Title: Ser-Ile

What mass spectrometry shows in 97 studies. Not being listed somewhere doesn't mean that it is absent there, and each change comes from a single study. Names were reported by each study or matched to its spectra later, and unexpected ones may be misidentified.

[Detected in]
• feces (Homo sapiens): 9 studies
• feces (Mus musculus): 9 studies
• colon contents (Mus musculus): 6 studies
• cecal contents (Mus musculus): 4 studies
• saliva (Homo sapiens): 3 studies
• rumen fluid (Bos taurus): 2 studies
• liver (Eleutheronema tetradactylum): 2 studies
• liver (Mus musculus): 2 studies
• feces (Rattus norvegicus): 2 studies
• intestinal contents (Acrossocheilus fasciatus): 1 study
• cultured cells (Alexandrium pacificum): 1 study
• whole body (Anopheles coluzzii with Plasmodium falciparum): 1 study
• leaf (Arrhenatherum elatius): 1 study
• fine root (Arrhenatherum elatius): 1 study
• polyp (Aurelia coerulea): 1 study
• polyp (Aurelia coerulea with Bacillus paramycoides): 1 study
• leaf (Avena sativa): 1 study
• cultured cells (Bacillus siamensis): 1 study
• rumen fluid (Bos grunniens): 1 study
• leaf (Bromus erectus): 1 study
• leaf (Camellia sinensis): 1 study
• inflorescence (Cannabis sativa): 1 study
• rumen fluid (Capra hircus): 1 study
• seed (Chenopodium album): 1 study
• seed (Chenopodium formosanum): 1 study
• seed (Chenopodium quinoa): 1 study
• leaf (Chimonobambusa quadrangularis): 1 study
• cultured cells (Chlorella sp.): 1 study
• intestinal contents (Cyprinus carpio): 1 study
• intestine (Eleutheronema tetradactylum): 1 study
• hepatopancreas (Eriocheir sinensis): 1 study
• cultured cells (Escherichia coli): 1 study
• leaf (Festuca rubra): 1 study
• leaf (Galium mollugo): 1 study
• jejunal contents (Gallus gallus): 1 study
• fine root (Geranium pratense): 1 study
• leaf (Ginkgo biloba): 1 study
• cultured cells (Hannaella zeae): 1 study
• cultured cells (Helicobacter pylori): 1 study
• myometrium (Homo sapiens): 1 study
• colorectal tumor (Homo sapiens): 1 study
• colorectum (Homo sapiens): 1 study
• cultured cells (Klebsiella pneumoniae): 1 study
• leaf (Lathyrus pratensis): 1 study
• fine root (Lathyrus pratensis): 1 study
• leaf (Lotus corniculatus): 1 study
• fine root (Lotus corniculatus): 1 study
• bud (Lycium barbarum): 1 study
• flower bud (Malus domestica): 1 study
• leaf (Medicago x varia): 1 study
• fine root (Medicago x varia): 1 study
• cultured cells (Microcystis aeruginosa): 1 study
• intestinal contents (Micropterus salmoides): 1 study
• feces (Mus musculus with Romboutsia ilealis): 1 study
• hepatocellular carcinoma (Mus musculus): 1 study
• intestinal contents (Mus musculus): 1 study
• colonic contents (Mus musculus): 1 study
• root (Nicotiana tabacum): 1 study
• cultured cells (Nostoc sp.): 1 study
• longissimus dorsi muscle (Oryctolagus cuniculus): 1 study
• longissimus dorsi muscle (Ovis aries): 1 study
• pod (Phaseolus vulgaris): 1 study
• cultured cells (Proteus mirabilis): 1 study
• cecal contents (Rattus norvegicus): 1 study
• feces (Rhinolophus ferrumequinum): 1 study
• cultured cells (Salmonella enterica): 1 study
• intestinal contents (Siniperca chuatsi): 1 study
• shoot (Solanum tuberosum): 1 study
• cultured cells (Staphylococcus aureus): 1 study
• biceps femoris muscle (Sus scrofa): 1 study
• colon contents (Sus scrofa): 1 study
• longissimus dorsi muscle (Sus scrofa): 1 study
• leaf (Trisetum flavescens): 1 study
• fine root (Trisetum flavescens): 1 study
• leaf (Vicia cracca): 1 study
• fine root (Vicia cracca): 1 study
• cane (Vitis vinifera): 1 study
• fermented vegetable (microbial community with Brassica napus with Allium chrysanthum): 1 study
• stinky tofu brine (microbial community with Glycine max): 1 study

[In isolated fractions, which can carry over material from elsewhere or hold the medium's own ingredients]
• cultured cells, culture medium (Saccharomyces cerevisiae): 2 studies
• cultured cells, culture medium (Akkermansia muciniphila): 1 study
• cell suspension culture, soluble fraction (Arabidopsis thaliana): 1 study
• cultured cells, culture medium (Gordonia sp. HAEJ-1): 1 study
• cultured cells, culture medium (Leucobacter sp. HA-1 with Gordonia sp. HAEJ-1): 1 study
• cultured cells, culture medium (Limosilactobacillus fermentum): 1 study
• root, root exudates (Musa acuminata): 1 study
• cultured cells, culture medium (Saccharomyces cerevisiae with Weissella confusa): 1 study
• cultured cells, culture medium (Weissella confusa): 1 study

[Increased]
• Btg2 knockout vs wild type, both after hepatic ischemia-reperfusion, in liver of mice after hepatic ischemia-reperfusion: 2.1-fold (n=5)
• 45 days vs 0 days of fermentation, in Changsha stinky tofu fermentation brine: 3.9-fold (n=6)
• 60 days vs 0 days of fermentation, in Changsha stinky tofu fermentation brine: 2.2-fold (n=6)

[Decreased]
• post-cholecystectomy diarrhea vs healthy, in human stool: 2-fold (n=17)
• fermentation day 5 vs day 0, in Huang Suan fermented vegetable made from young rapeseed pods and Allium chrysanthum: 6.5-fold (n=3)
• fermentation day 10 vs day 0, in Huang Suan fermented vegetable made from young rapeseed pods and Allium chrysanthum: 17-fold (n=3)
• fermentation day 15 vs day 0, in Huang Suan fermented vegetable made from young rapeseed pods and Allium chrysanthum: 3.5-fold (n=3)
• fermentation day 20 vs day 0, in Huang Suan fermented vegetable made from young rapeseed pods and Allium chrysanthum: 4.5-fold (n=3)

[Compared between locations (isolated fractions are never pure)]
• leaf vs fine root, in Festuca rubra: 1.9-fold higher (n=21)